Title: Rabbit plasma metabolites 4 min after intravenous Nitroproston versus saline

Rabbits were injected into the ear vein with Nitroproston (0.25 mg/kg) or saline, and plasma collected 4 minutes later was profiled by untargeted reverse-phase LC-MS. Nitroproston combines prostaglandin E2 with a nitric oxide-donating glyceryl dinitrate fragment and is being developed for asthma and obstructive bronchitis. Prostaglandin E2 can activate the pituitary-adrenal stress axis.

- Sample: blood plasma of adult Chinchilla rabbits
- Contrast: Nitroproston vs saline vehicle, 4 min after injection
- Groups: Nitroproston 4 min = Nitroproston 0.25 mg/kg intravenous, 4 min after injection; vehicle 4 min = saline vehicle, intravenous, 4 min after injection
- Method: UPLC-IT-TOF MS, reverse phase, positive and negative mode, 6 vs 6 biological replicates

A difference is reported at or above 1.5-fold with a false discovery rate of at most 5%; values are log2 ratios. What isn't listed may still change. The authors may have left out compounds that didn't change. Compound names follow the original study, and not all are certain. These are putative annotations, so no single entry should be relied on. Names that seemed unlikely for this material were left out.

Of 7 compounds compared, 2 were higher and 4 lower in “Nitroproston 4 min” than in “vehicle 4 min”.

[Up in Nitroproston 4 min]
- Corticosterone | +2.9, 6/6 agree
- 2-Aminoadipic acid | +2.0, 6/6 agree

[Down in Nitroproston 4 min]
- Ursodeoxycholic acid | -1.9, 6/6 agree
- Xanthine | -1.4, 6/6 agree
- 12-Ketodeoxycholic acid | -1.2, 6/6 agree
- Phytosphingosine | -0.9, 3/3 agree

Corticosterone, an adrenal glucocorticoid, is already raised about sevenfold at 4 min, together with 2-aminoadipic acid. Ursodeoxycholic and 12-ketodeoxycholic acids and xanthine are lower. The compound names are putative, and the table holds only a few preselected features.